# Leaf phytohormone changes in maize B73 seedlings after 96 h of PEG osmotic stress

Maize B73 seedlings were held under PEG-6000-induced osmotic stress for 96 h, and their leaves were compared with leaves sampled before treatment. PEG is a large polymer that lowers external water potential and mimics drought. A targeted panel of plant hormones and their precursors was quantified.

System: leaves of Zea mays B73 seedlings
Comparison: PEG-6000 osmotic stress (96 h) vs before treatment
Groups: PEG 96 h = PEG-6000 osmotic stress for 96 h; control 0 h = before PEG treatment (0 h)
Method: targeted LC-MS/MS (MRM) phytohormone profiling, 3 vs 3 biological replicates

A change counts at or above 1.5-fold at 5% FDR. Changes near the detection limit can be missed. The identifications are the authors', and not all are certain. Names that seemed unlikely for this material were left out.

Of 33 compounds compared, 4 were higher and none lower in “PEG 96 h” than in “control 0 h”.

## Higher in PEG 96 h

| name | fold | consistent replicates | q |
| --- | --- | --- | --- |
| Abscisic acid | 13× | 3/3 | 0.004 |
| Tryptophan | 13× | 3/3 | 0.03 |
| 2-Methylthio-cis-zeatin riboside | 2.7× | 3/3 | 0.03 |
| Indoleacetylglycine | 2.4× | 3/3 | 0.03 |

Abscisic acid rises about 13-fold and tryptophan about 13-fold. The jasmonates that rose earlier in the stress are not among the compounds that pass at this point. The comparison is against a pre-treatment baseline, so four days of development are also included.